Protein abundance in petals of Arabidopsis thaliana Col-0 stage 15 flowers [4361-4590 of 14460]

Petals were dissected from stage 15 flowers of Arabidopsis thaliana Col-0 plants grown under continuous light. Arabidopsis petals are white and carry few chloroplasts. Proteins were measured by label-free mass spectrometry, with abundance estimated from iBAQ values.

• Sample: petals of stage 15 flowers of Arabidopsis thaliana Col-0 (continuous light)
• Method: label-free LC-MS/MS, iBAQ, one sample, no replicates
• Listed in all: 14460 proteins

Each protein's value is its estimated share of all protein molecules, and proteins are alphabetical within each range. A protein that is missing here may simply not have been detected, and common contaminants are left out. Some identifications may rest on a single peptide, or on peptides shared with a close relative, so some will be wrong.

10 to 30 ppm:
• ABC1K3 Protein ACTIVITY OF BC1 COMPLEX KINASE 3, chloroplastic [Q9MA15]
• ADF10 Actin-depolymerizing factor 10 [Q9LQ81]
• AHL 3',5'-bisphosphate nucleotidase AHL [Q38945]
• ALB4 ALBINO3-like protein 1, chloroplastic [Q9FYL3]
• AP3BA AP3-complex subunit beta-A [Q9M2T1]
• APF1 Aspartyl protease family protein 1 [Q8VYV9]
• APK3 Adenylyl-sulfate kinase 3 [Q9SRW7]
• ARD4 Acireductone dioxygenase 4 [Q8H185]
• ARID4 AT-rich interactive domain-containing protein 4 [Q6NQ79]
• ARO2 [AT5G66200]
• At1g02475 Polyketide cyclase/dehydrase and lipid transport superfamily protein [AT1G02475]
• At1g03280 TFIIE-alpha 1 [AT1G03280]
• At1g04555 Transmembrane protein [AT1G04555]
• At1g04780 (thale cress) hypothetical protein [AT1G04780]
• At1g05835 Uncharacterized protein At1g05835 [A8MS78]
• At1g06900 Nardilysin-like [F4HNU6]
• At1g10140 At1g10140 [AT1G10140]
• At1g10380 non-specific serine/threonine protein kinase [AT1G10380]
• At1g13570 F-box/FBD/LRR-repeat protein At1g13570 [Q9FZ70]
• At1g14890 Plant invertase/pectin methylesterase inhibitor superfamily protein [AT1G14890]
• At1g15860 Defective in cullin neddylation protein [AT1G15860]
• At1g17200 CASP-like protein 2A1 [Q8VZQ3]
• At1g18700 DNAJ heat shock N-terminal domain-containing protein [AT1G18700]
• At1g19370 F18O14.9 [AT1G19370]
• At1g22930 T-complex protein 11 [AT1G22930]
• At1g30130 At1g30130 [AT1G30130]
• At1g51840 Malectin-like domain-containing protein [AT1G51840]
• At1g53430 Probable LRR receptor-like serine/threonine-protein kinase At1g53430 [C0LGG8]
• At1g56423 Uncharacterized protein [AT1G56423]
• At1g60080 Ribosomal RNA-processing protein 43 [AT1G60080]
• At1g60770 Large ribosomal subunit protein mL101 (rPPR4) [O22714]
• At1g66130 NAD(P)-binding Rossmann-fold superfamily protein [AT1G66130]
• At1g68680 At1g68680 [AT1G68680]
• At1g71750 Hypoxanthine phosphoribosyltransferase [AT1G71750]
• At1g73650 Steroid 5-alpha reductase C-terminal domain-containing protein [AT1G73650]
• At1g75290 NAD(P)-binding Rossmann-fold superfamily protein [AT1G75290]
• At2g02160 Zinc finger CCCH domain-containing protein 17 [Q9ZUM0]
• At2g18990 Thioredoxin domain-containing protein 9 homolog [O64628]
• At2g20060 Large ribosomal subunit protein uL4m [AT2G20060]
• At2g20920 (thale cress) hypothetical protein [AT2G20920]
• At2g21960 Expressed protein [AT2G21960]
• At2g23940 Transmembrane protein [AT2G23940]
• At2g27260 (thale cress) hypothetical protein [AT2G27260]
• At2g32450 Uncharacterized TPR repeat-containing protein At2g32450 [Q8S8L9]
• At2g37050 Putative receptor-like protein kinase [AT2G37050]
• At2g38180 GDSL esterase/lipase At2g38180 [O80443]
• At2g38610 KH domain-containing protein At2g38610 [Q9ZVI3]
• At3g01380 GPI ethanolamine phosphate transferase 1 [AT3G01380]
• At3g02420 AT3g02420/F16B3_5 [AT3G02420]
• At3g03150 (thale cress) hypothetical protein [AT3G03150]
• At3g04010 glucan endo-1,3-beta-D-glucosidase [AT3G04010]
• At3g09100 mRNA guanylyltransferase [AT3G09100]
• At3g17350 non-specific serine/threonine protein kinase [AT3G17350]
• At3g18760 Translation elongation factor EF1B/ribosomal protein S6 family protein [AT3G18760]
• At3g20920 Translocation protein SEC62 [AT3G20920]
• At3g22860 Eukaryotic translation initiation factor 3 subunit C [AT3G22860]
• At3g24040 Glycosyltransferase [AT3G24040]
• At3g27500 Cysteine/Histidine-rich C1 domain family protein [AT3G27500]
• At3g47000 Glycosyl hydrolase family protein [AT3G47000]
• At3g47560 Alpha/beta-Hydrolases superfamily protein [AT3G47560]
• At3g48410 Alpha/beta-Hydrolases superfamily protein [AT3G48410]
• At3g50280 Uncharacterized acetyltransferase At3g50280 [Q9SND9]
• At3g53065 SUEL-type lectin domain-containing protein [AT3G53065]
• At3g55020 Ypt/Rab-GAP domain of gyp1p superfamily protein [AT3G55020]
• At3g57990 Uncharacterized protein [AT3G57990]
• At3g59980 (thale cress) hypothetical protein [AT3G59980]
• At4g01290 Uncharacterized protein At4g01290 [AT4G01290]
• At4g02360 T14P8.17 [AT4G02360]
• At4g11860 Uncharacterized protein AT4g11860 [AT4G11860]
• At4g12300 Cytochrome P450 [AT4G12300]
• At4g15790 Uncharacterized protein [AT4G15790]
• At4g17650 (thale cress) hypothetical protein [AT4G17650]
• At4g18465 Probable pre-mRNA-splicing factor ATP-dependent RNA helicase DEAH9 [F4JRJ6]
• At4g24730 Manganese-dependent ADP-ribose/CDP-alcohol diphosphatase [Q9SB68]
• At4g31080 Lunapark zinc ribbon domain-containing protein [AT4G31080]
• At4g31490 Coatomer subunit beta-2 [Q9SV20]
• At4g34412 At4g34412 [AT4G34412]
• At4g36960 RRM domain-containing protein [AT4G36960]
• AT4G38810
• At4g39880 Large ribosomal subunit protein uL23m [AT4G39880]
• At5g02230 Haloacid dehalogenase-like hydrolase (HAD) superfamily protein [AT5G02230]
• At5g09390 OCRE domain-containing protein [AT5G09390]
• At5g10950 Tudor/PWWP/MBT superfamily protein [AT5G10950]
• At5g11910 Alpha/beta-Hydrolases superfamily protein [AT5G11910]
• At5g14150 DUF642 domain-containing protein [AT5G14150]
• At5g17190 Endoplasmic reticulum transmembrane protein [AT5G17190]
• At5g20200 Nucleoporin-like protein [AT5G20200]
• AT5G37360
• At5g42720 Beta-1,3-glucanase-like protein [AT5G42720]
• AT5G43100
• At5g45920 GDSL esterase/lipase At5g45920 [Q6NMR9]
• At5g49900 Non-lysosomal glucosylceramidase [AT5G49900]
• At5g49980 Transport inhibitor response 1-like protein [Q9LTX2]
• At5g52580 TBC1 domain family member 15 [AT5G52580]
• At5g62840 Phosphoglycerate mutase family protein [AT5G62840]
• At5g65950 Uncharacterized protein At5g65950 [AT5G65950]
• ATG4B Cysteine protease ATG4b [Q9M1Y0]
• ATXR3 Histone-lysine N-methyltransferase ATXR3 [O23372]
• AXL1 NEDD8-activating enzyme E1 regulatory subunit AXL [Q9ZV69]
• BAM3 Beta-amylase 3, chloroplastic [O23553]
• BZIP16 bZIP transcription factor 16 [Q501B2]
• CALS12 Callose synthase 12 [Q9ZT82]
• CDC73 Protein CDC73 homolog [Q9LJ87]
• CESA1 Cellulose synthase A catalytic subunit 1 [UDP-forming] [O48946]
• COAD Phosphopantetheine adenylyltransferase [Q9ZPV8]
• COG2 Conserved oligomeric Golgi complex subunit 2 [F4JRR1]
• COX17-2 Cytochrome c oxidase copper chaperone 2 [Q94FT1]
• CPK32 Calcium-dependent protein kinase 32 [Q6NLQ6]
• CRRSP55 Cysteine-rich repeat secretory protein 55 [Q9LV60]
• CYP21-2 Peptidyl-prolyl cis-trans isomerase CYP21-2 [Q8L8W5]
• CYP65 Peptidyl-prolyl cis-trans isomerase CYP65 [Q9FJX0]
• CYP81D1 Cytochrome P450 81D1 [Q9FG65]
• DHDPS1 4-hydroxy-tetrahydrodipicolinate synthase 1, chloroplastic [Q9LZX6]
• DJA6 Chaperone protein dnaJ A6, chloroplastic [Q9SJZ7]
• DRP1B Phragmoplastin DRP1B [Q84XF3]
• DSP4 Phosphoglucan phosphatase DSP4, chloroplastic [Q9FEB5]
• DUF1 DUF724 domain-containing protein 1 [Q9ZVT1]
• DXO1 NAD-capped RNA hydrolase DXO1 [Q8RY73]
• ECA4 Calcium-transporting ATPase 4, endoplasmic reticulum-type [Q9XES1]
• EIF(ISO)4G2 Eukaryotic translation initiation factor isoform 4G-2 [O82233]
• EMB260 [AT1G24340]
• EXPA13 Expansin-A13 [Q9M9P0]
• EXPA9 Expansin-A9 [Q9LZ99]
• FBA5 Fructose-bisphosphate aldolase 5, cytosolic [O65581]
• FHA2 FHA domain-containing protein FHA2 [Q9SFV2]
• FKBP65 Peptidyl-prolyl cis-trans isomerase FKBP65 [Q9FJL3]
• FLA16 Fasciclin-like arabinogalactan protein 16 [Q8RWC5]
• FLS2 LRR receptor-like serine/threonine-protein kinase FLS2 [Q9FL28]
• GAUT11 Hexosyltransferase GAUT11 [Q949Q1]
• GET1 Protein GET1 [Q1H5D2]
• GET3D ATPase GET3D, chloroplastic [Q6DYE4]
• GGH1 Gamma-glutamyl hydrolase 1 [Q9SYL6]
• GHR1 LRR receptor-like serine/threonine-protein kinase GHR1 [C0LGQ9]
• GLCNAC1PUT2 UDP-N-acetylglucosamine diphosphorylase 2 [O64765]
• GNL1 ARF guanine-nucleotide exchange factor GNL1 [Q9FLY5]
• GSTT3 Glutathione S-transferase T3 [Q9FHE1]
• HCC1 Protein SCO1 homolog 1, mitochondrial [Q8VYP0]
• HEN2 DExH-box ATP-dependent RNA helicase DExH10 [Q9ZVW2]
• HHL1 Protein HHL1, chloroplastic [Q8LDL0]
• HIPL1 HIPL1 protein [Q9SSG3]
• HISN3 1-(5-phosphoribosyl)-5-[(5-phosphoribosylamino)methylideneamino] imidazole-4-carboxamide isomerase HISN3, chloroplastic [O82782]
• HLP Large ribosomal subunit protein uL14mz [Q93Z17]
• IPI:F1
• IWS1 Protein IWS1 homolog 1 [F4ICK8]
• KAKU4 Protein KAKU4 [Q949W6]
• KEU SNARE-interacting protein KEULE [Q9C5X3]
• KPHMT1 3-methyl-2-oxobutanoate hydroxymethyltransferase 1, mitochondrial [O82357]
• LCR1 Defensin-like protein 147 [P82716]
• LIGB Extradiol ring-cleavage dioxygenase [Q949R4]
• LSF1 Phosphoglucan phosphatase LSF1, chloroplastic [F4J117]
• MAG5 Protein transport protein SEC16A homolog [Q9FGK9]
• MIND1 Septum site-determining protein minD homolog, chloroplastic [Q9MBA2]
• MKK3 Mitogen-activated protein kinase kinase 3 [O80396]
• MNS2 Mannosyl-oligosaccharide 1,2-alpha-mannosidase MNS2 [Q8H116]
• MOB1A MOB kinase activator-like 1A [Q9FHI1]
• MS3 5-methyltetrahydropteroyltriglutamate--homocysteine methyltransferase 3, chloroplastic [Q0WNZ5]
• MSRA1 Peptide methionine sulfoxide reductase A1 [Q9FKF7]
• MSRA3 Peptide methionine sulfoxide reductase A3 [Q9LY14]
• MSRA5 Peptide methionine sulfoxide reductase A5 [Q9SL43]
• MTACP1 Acyl carrier protein 1, mitochondrial [P53665]
• NIFU5 NifU-like protein 5, mitochondrial [Q9C8J2]
• NIR1 Ferredoxin--nitrite reductase, chloroplastic [Q39161]
• NUP205 Nuclear pore complex protein NUP205 [F4KBW6]
• OTU5 OVARIAN TUMOR DOMAIN-containing deubiquitinating enzyme 5 [Q9LYC7]
• OVA2 Isoleucine--tRNA ligase, chloroplastic/mitochondrial [Q8RXK8]
• OVA7 Serine--tRNA ligase, chloroplastic/mitochondrial [Q8RWT8]
• PELPK2 Protein PELPK2 [Q9LXB7]
• PER52 Peroxidase 52 [Q9FLC0]
• PER71 Peroxidase 71 [Q43387]
• PEX5 Peroxisome biogenesis protein 5 [Q9FMA3]
• PGR5 Protein PROTON GRADIENT REGULATION 5, chloroplastic [Q9SL05]
• PHT2-1 Inorganic phosphate transporter 2-1, chloroplastic [Q38954]
• PI Floral homeotic protein PISTILLATA [P48007]
• PLIM2B LIM domain-containing protein PLIM2b [Q1ECF5]
• PLR3 Probable pinoresinol-lariciresinol reductase 3 [O65679]
• PNC1 Peroxisomal adenine nucleotide carrier 1 [Q9MA90]
• PNM1 Small ribosomal subunit protein mL104 (rPPR9) [Q9FME4]
• PP2A5 Serine/threonine-protein phosphatase PP2A-5 catalytic subunit [O04951]
• PPC4 Phosphoenolpyruvate carboxylase 4 [Q8GVE8]
• PPD3 PsbP domain-containing protein 3, chloroplastic [Q9S720]
• PPD4 PsbP domain-containing protein 4, chloroplastic [O49292]
• PTST Protein PTST homolog 3, chloroplastic [F4KFB3]
• PUB4 U-box domain-containing protein 4 [O22193]
• PUX11 Plant UBX domain-containing protein 11 [Q9ZW74]
• PVA41 Vesicle-associated protein 4-1 [Q1ECE0]
• PYL2 Abscisic acid receptor PYL2 [O80992]
• RABE1A Ras-related protein RABE1a [O24466]
• RALFL34 Protein RALF-like 34 [Q9FHA6]
• RBL2 RHOMBOID-like protein 2 [Q9CAN1]
• RBP47A Polyadenylate-binding protein RBP47A [F4I3B3]
• RER1B Protein RER1B [O48671]
• RFC4 Replication factor C subunit 4 [Q93ZX1]
• RH35 DEAD-box ATP-dependent RNA helicase 35 [Q9LU46]
• RH40 DEAD-box ATP-dependent RNA helicase 40 [Q9SQV1]
• RLPH2 Tyrosine-protein phosphatase RLPH2 [Q9SR62]
• rpl20 Large ribosomal subunit protein bL20c [P56794]
• RPN3B 26S proteasome non-ATPase regulatory subunit 3 homolog B [Q9LQR8]
• RPP2D Large ribosomal subunit protein P2w [Q9LXM8]
• RPS12 Small ribosomal subunit protein uS12m [P92532]
• RPS31 Small ribosomal subunit protein bTHXc [O80439]
• RTNLB5 Reticulon-like protein B5 [O82352]
• SAC9 Probable phosphoinositide phosphatase SAC9 [Q7XZU0]
• SEH1 Protein SEH1 [Q93VR9]
• SG1 protein SLOW GREEN 1, chloroplastic [Q9LS48]
• SIRB Sirohydrochlorin ferrochelatase, chloroplastic [Q84JH7]
• SNX2B Sorting nexin 2B [B9DFS6]
• SOQ1 Protein SUPPRESSOR OF QUENCHING 1, chloroplastic [Q8VZ10]
• SS4 Probable starch synthase 4, chloroplastic/amyloplastic [Q0WVX5]
• STN7 Serine/threonine-protein kinase STN7, chloroplastic [Q9S713]
• STP7 Sugar transport protein 7 [O04249]
• STY17 Serine/threonine-protein kinase STY17 [Q8RWL6]
• SVR3 Putative elongation factor TypA-like SVR3, chloroplastic [F4K410]
• TBL26 Protein trichome birefringence-like 26 [O04621]
• TFCE Tubulin-folding cofactor E [Q8GRL7]
• TFIIS Transcription elongation factor TFIIS [Q9ZVH8]
• TIM22-2 Chloroplastic import inner membrane translocase subunit TIM22-2 [Q94EH2]
• TOC132 Translocase of chloroplast 132, chloroplastic [Q9SLF3]
• TOL5 TOM1-like protein 5 [Q9FFQ0]
• TOM2AH1 Tetraspanin-20 [Q9SVU4]
• TPS8 Probable alpha,alpha-trehalose-phosphate synthase [UDP-forming] 8 [Q0WUI9]
• TRM112B Multifunctional methyltransferase subunit TRM112 homolog B [Q9C9R3]
• UGT71D1 UDP-glycosyltransferase 71D1 [O82383]
• UGT72D1 UDP-glycosyltransferase 72D1 [Q9ZU72]
• UGT79B2 UDP-glycosyltransferase 79B2 [Q9T080]
• UGT92A1 UDP-glycosyltransferase 92A1 [Q9LXV0]
• VDE1 Violaxanthin de-epoxidase, chloroplastic [Q39249]
• VHA-d1 V-type proton ATPase subunit d1 [Q9LJI5]
• VPS54 Vacuolar protein sorting-associated protein 54, chloroplastic [F4JT76]
• Y3IP1 Ycf3-interacting protein 1, chloroplastic [Q9LU01]
• ZFN1 Zinc finger CCCH domain-containing protein 33 [Q8GXX7]